# TG 14:0_15:0_16:0

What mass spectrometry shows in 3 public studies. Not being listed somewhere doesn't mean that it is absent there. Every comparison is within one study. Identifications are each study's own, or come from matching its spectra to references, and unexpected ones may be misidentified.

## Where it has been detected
  blood plasma (Homo sapiens) [1 study]
  blood serum (Homo sapiens) [1 study]
  retina (Mus musculus) [1 study]

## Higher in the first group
  rheumatoid arthritis responding to TNF-alpha inhibitors vs healthy, in human blood plasma: 2.4x (n=10)